**Metabolites identified in human serum before and after Roux-en-Y gastric bypass**

Serum was collected from adults with severe obesity, some with type 2 diabetes, before Roux-en-Y gastric bypass, shortly after hospital discharge, and one year after surgery. The bypass reroutes food from a small gastric pouch directly to the mid small intestine, which changes nutrient absorption, gut hormones and the gut microbiota. Polar metabolites were measured by hydrophilic-interaction liquid chromatography with high-resolution mass spectrometry, and the names listed are those the study annotated across all time points together.

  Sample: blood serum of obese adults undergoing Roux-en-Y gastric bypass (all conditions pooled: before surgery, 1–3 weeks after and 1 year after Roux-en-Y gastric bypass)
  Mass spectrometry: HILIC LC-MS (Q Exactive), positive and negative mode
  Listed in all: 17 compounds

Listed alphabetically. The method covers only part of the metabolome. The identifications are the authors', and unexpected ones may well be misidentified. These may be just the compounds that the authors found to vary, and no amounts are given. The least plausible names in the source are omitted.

Alanine; Choline; Glutamine; Glycine; Hydroxydecanoic acid; Indoxyl sulfate; Isoleucine; Leucine; Lysine; Oxovaleric acid.
PC 40:7; Pentose; Phenylalanine; Trimethylamine N-oxide; Tyrosine; Uridine; Valine.

The names are mostly amino acids, including the branched-chain leucine, isoleucine and valine and the aromatic phenylalanine and tyrosine. Trimethylamine N-oxide and indoxyl sulfate are both products of gut-microbial metabolism that the host then modifies, and both have been studied as cardiovascular risk markers. Some entries, such as pentose, oxovaleric acid and hydroxydecanoic acid, are annotated only to a class or formula, so the exact isomer is not known.